## Metabolites in longissimus dorsi muscle of Tibetan sheep grazed on non-saline pasture (HILIC, positive ion mode)

Longissimus dorsi muscle was collected at slaughter from Tibetan sheep (Ovis aries) that had grazed natural forage in a non-saline area of Qinghai. Metabolites were profiled by untargeted hydrophilic-interaction LC-MS in positive ion mode. These animals were the reference group for a study of sheep grazing salt-tolerant forage on saline-alkali land.

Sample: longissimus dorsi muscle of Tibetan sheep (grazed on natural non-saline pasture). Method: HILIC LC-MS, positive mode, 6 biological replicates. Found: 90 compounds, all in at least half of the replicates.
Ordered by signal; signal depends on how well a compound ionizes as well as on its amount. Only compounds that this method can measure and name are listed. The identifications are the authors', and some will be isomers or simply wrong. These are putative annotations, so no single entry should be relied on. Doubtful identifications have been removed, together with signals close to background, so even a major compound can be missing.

CAR 4:0; Carnosine; Nicotinamide; Glycerophosphocholine; CAR 3:0; PC 16:0_18:2; Creatinine; 3-Hydroxybutyrylcarnitine; CAR 5:0; CAR 18:1; 5'-Methylthioadenosine; CAR 6:0; CAR 16:0; Malonylcarnitine; 1-Methylhistidine.
3-Hydroxyisovalerylcarnitine; CAR 18:2; LPC 16:0; Taurine; CAR 8:0; Glutathione; SM 34:1;O2; Ala-Gln; CAR 12:0; LPC 18:1; Histidine; PC O-16:0/20:4; CAR 10:0; LPC P-16:0; Urea.
Isoleucine; N-Acetylhistidine; LPC 18:2; LPC 18:0; SM 18:1;O2/18:1; CDP-choline; Leu-Leu; LPC O-16:0; MG 18:0; Phenylalanine; FA 18:3; PC P-18:0/22:6; Glutarylcarnitine; N6,N6,N6-Trimethyllysine; MG 16:0.
SM 18:1;O2/18:0; S-Adenosylhomocysteine; PC 14:0_16:0; LPC 17:0; Pro-Lys; N6-Methyllysine; Arginine; Lys-Val; AMP; N-Acetylcarnosine; LPC P-18:0; Glu-Ala; LPE 18:1; Pro-Glu; Glycerophosphoethanolamine.
Pro-Asp; NAD+; S-Adenosylmethionine; Val-Pro; PC 18:0_22:6; Saccharopine; Pro-Pro; Ile-Ala; Pro-Phe; Glu-Arg; His-Val; NADH; Val-Met; 1-Methyladenosine; LPC 14:0.
Urocanic acid; N-Acetylaspartylglutamic acid; Pro-Val; Val-Val; Gly-Leu; Val-Arg; Lys-Gln; 7-Methylguanosine; Uridine; Val-Thr; Pro-Hyp; Pro-Ser; Ser-Met; Pro-Gln; Kynurenine.

The top of the list is dominated by acylcarnitines, which carry fatty acids into mitochondria for oxidation, and by carnosine, a histidine-containing dipeptide that buffers pH in skeletal muscle. Creatinine, glycerophosphocholine and 1-methylhistidine also rank high, which fits muscle tissue.